== Fecal metabolites of 12-day-old Hubbard Classic broiler chickens, LC-HRMS negative mode ==

Excreta, meaning feces together with urine as birds void them through the cloaca, were collected individually from 12-day-old Hubbard Classic broiler chickens that had been placed in the rearing facility immediately after hatching. These birds serve as controls in a study of delayed placement, in which chicks go without feed and water and face transport-like conditions during their first day. Freeze-dried excreta were extracted and analysed by reverse-phase liquid chromatography with high-resolution mass spectrometry in negative ionisation mode. Compounds were annotated against a library of authentic standards run under the same conditions.

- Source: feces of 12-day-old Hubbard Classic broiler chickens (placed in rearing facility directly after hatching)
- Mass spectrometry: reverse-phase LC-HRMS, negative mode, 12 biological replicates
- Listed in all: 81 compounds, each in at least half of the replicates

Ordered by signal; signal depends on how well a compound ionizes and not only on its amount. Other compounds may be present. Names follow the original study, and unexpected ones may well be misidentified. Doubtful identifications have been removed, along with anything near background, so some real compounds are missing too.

1. Lactic acid
2. Ethylmalonic acid
3. Gluconic acid
4. 3-(2-Hydroxyphenyl)propanoic acid
5. Azelaic acid
6. Mannitol
7. Suberic acid
8. Glutamic acid
9. Pantothenic acid
10. Indoxyl sulfate
11. Glucuronic acid
12. Caffeic acid
13. 3-Methylglutaric acid
14. Aspartic acid
15. N-Acetyltryptophan
16. Taurine
17. Glucose
18. Deoxycholic acid
19. N-Acetylphenylalanine
20. N-Acetylneuraminic acid
21. Ferulic acid
22. Citramalic acid
23. 4-Pyridoxic acid
24. Ketoleucine
25. Homoserine
26. Catechol
27. 3-Hydroxybenzoic acid
28. Quinic acid
29. Allantoin
30. Arabitol
31. Malic acid
32. 3-Methyloxindole
33. Asparagine
34. Serine
35. Inosine
36. Guanidoacetic acid
37. N-Acetyllysine
38. 3-Hydroxyphenylacetic acid
39. 3,4-Dihydroxyphenylacetic acid
40. Tryptophan
41. Histidine
42. Glyceric acid
43. Citrulline
44. Uracil
45. 4-Hydroxyphenyllactic acid
46. Diaminopimelic acid
47. Cysteinesulfinic acid
48. Uridine
49. 2-Hydroxybutyric acid
50. Tyrosine
51. Adenosine 2',3'-cyclic phosphate
52. Homogentisic acid
53. 4-Hydroxyproline
54. Creatine
55. Xanthosine
56. Fumaric acid
57. MG 18:1
58. 10-Hydroxydecanoic acid
59. Glucose 6-phosphate
60. Phenylalanine
61. Cystine
62. 5-Hydroxyindoleacetic acid
63. 4-Hydroxyphenylacetic acid
64. Glucosamine 6-phosphate
65. 4-Methylcatechol
66. Arginine
67. 2-Hydroxy-4-(methylthio)butanoic acid
68. Thymidine
69. Hypoxanthine
70. Shikimic acid
71. Cysteic acid
72. Guanosine
73. Hippuric acid
74. Pyrrole-2-carboxylic acid
75. Lysine
76. Proline
77. S-Adenosylhomocysteine
78. Cystathionine
79. Phosphoserine
80. Cysteine
81. Deoxyguanosine

Lactic acid leads the list, followed by ethylmalonic and gluconic acid, with the medium-chain dicarboxylic acids azelaic and suberic acid also prominent. Plant phenolics and cyclitols such as caffeic, ferulic and quinic acid most likely come from the cereal and soy diet. Indoxyl sulfate and 3-methyloxindole are products of gut microbial tryptophan metabolism.